== Kidney lipids across standard chow, high-fat diet and high-fat diet with avasimibe in female mice (negative ion mode) ==

Female C57BL/6J mice aged 8 months were fed standard chow, a high-fat diet (HFD-32), or the same high-fat diet containing 0.01% avasimibe for about four weeks, and their kidneys were profiled by untargeted LC-MS/MS lipidomics. Avasimibe inhibits sterol O-acyltransferases (SOAT1 and SOAT2, also called ACAT), the enzymes that esterify cholesterol with fatty acids to form cholesteryl esters. The two diets differ in their fat sources, so the fatty acids offered to tissues change as well as the total amount of fat.

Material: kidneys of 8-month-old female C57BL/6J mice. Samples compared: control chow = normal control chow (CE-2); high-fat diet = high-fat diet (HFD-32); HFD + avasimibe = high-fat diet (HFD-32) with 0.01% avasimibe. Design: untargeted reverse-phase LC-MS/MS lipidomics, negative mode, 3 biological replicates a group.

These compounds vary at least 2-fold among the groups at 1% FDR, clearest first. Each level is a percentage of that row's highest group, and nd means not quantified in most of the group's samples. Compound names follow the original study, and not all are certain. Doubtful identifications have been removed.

metabolite	control chow	high-fat diet	HFD + avasimibe
PC 16:0_20:5	100	11	11
BMP 18:1_18:1	9	74	100
LPC 20:5	100	13	12
BMP 18:1_20:4	14	78	100
FA 20:5	100	36	14
BMP 18:1_18:2	17	70	100
BMP 18:1_22:6	31	76	100
PI 18:0_20:3	100	35	69
PS 16:0_18:2	100	36	50
PC 18:2_18:2	100	33	46
PE 16:0_18:2	100	35	52
PC 18:1_18:1	38	86	100
PE 18:0_18:2	100	40	59
FA 22:5	100	50	37
PC 16:0_20:3	100	42	69
PG 16:0_16:0	44	83	100
PE 18:0_22:5	100	39	45
PE 18:0_20:3	100	44	74
LPC 18:2	100	44	41
PC 18:0_20:3	100	42	68
PI 18:0_18:2	100	44	55
PC 18:0_18:2	100	44	69
PC 16:1_18:2	100	44	45
PC 18:0_22:5	42	100	94
LPC 16:1	100	70	47
BMP 18:2_18:2	41	68	100

Species carrying eicosapentaenoate (20:5) are highest on chow. PC 16:0_20:5 and LPC 20:5 fall to about a tenth on both high-fat diets, and free FA 20:5 falls to about a third on the high-fat diet and a seventh with avasimibe. Many linoleate (18:2) and dihomo-gamma-linolenate (20:3) phospholipids are also highest on chow, which probably reflects the different fat composition of the diets. Bis(monoacylglycero)phosphate species, which are lipids of late endosomes and lysosomes, rise on the high-fat diet and are highest with avasimibe.